Title: Hydroxyisocaproic acid

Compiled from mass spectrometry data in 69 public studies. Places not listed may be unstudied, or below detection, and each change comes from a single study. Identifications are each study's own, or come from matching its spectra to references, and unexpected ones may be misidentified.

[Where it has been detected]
feces (Mus musculus); 13 studies
feces (Homo sapiens); 7 studies
blood serum (Mus musculus); 7 studies
blood serum (Homo sapiens); 4 studies
blood plasma (Homo sapiens); 3 studies
cecal contents (Gallus gallus); 2 studies
blood serum (Gallus gallus); 2 studies
longissimus dorsi muscle (Ovis aries); 2 studies
rumen fluid (Bos taurus); 1 study
rumen fluid (Capra hircus); 1 study
hindgut (Cyprinus carpio); 1 study
hindgut (Cyprinus carpio with Aeromonas hydrophila); 1 study
intestinal contents (Cyprinus carpio); 1 study
cultured cells (Enterococcus faecalis); 1 study
HCCLM3 cells (Homo sapiens); 1 study
nasal lavage fluid (Homo sapiens); 1 study
vagina (Homo sapiens); 1 study
diabetic foot ulcer (Homo sapiens with Staphylococcus aureus); 1 study
colon (Homo sapiens); 1 study
synovial fluid (Homo sapiens); 1 study
seminal plasma (Homo sapiens); 1 study
SCC13 cells (Homo sapiens); 1 study
ascending aorta (Homo sapiens); 1 study
intestinal contents (Larimichthys crocea); 1 study
feces (Manis javanica with Manis pentadactyla); 1 study
enthesis interstitial fluid (Mus musculus); 1 study
cecal contents (Mus musculus); 1 study
feces (Mus musculus with Rhizopus microsporus); 1 study
liver (Mus musculus); 1 study
4T1 tumor (Mus musculus); 1 study
subcutaneous adipose tissue (Mus musculus); 1 study
intestinal contents (Mus musculus); 1 study
intestinal contents (Mus musculus with Escherichia coli); 1 study
urine (Mus musculus); 1 study
colon contents (Mus musculus); 1 study
blood plasma (Ovis aries); 1 study
blood plasma (Rattus norvegicus); 1 study
liver (Rattus norvegicus); 1 study
colon (Rattus norvegicus); 1 study
feces (Rattus norvegicus); 1 study
blood serum (Rattus norvegicus); 1 study
cecal contents (Rattus norvegicus); 1 study
cultured cells (Salmonella enterica); 1 study

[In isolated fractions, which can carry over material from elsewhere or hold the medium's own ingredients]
culture medium (Escherichia coli); 1 study
cultured cells, outer membrane vesicles (Lactococcus lactis); 1 study

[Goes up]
E. coli-conditioned vs fresh DMEM/F12 medium — DMEM/F12 culture medium — 18-fold (n=5)
podophyllotoxin vs control — colonic feces of Sprague-Dawley rats — 2.7-fold (n=7)

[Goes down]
long-term P. acidilactici YH-15 vs none, both on high-fat diet — liver of rats — 3.7-fold (n=3)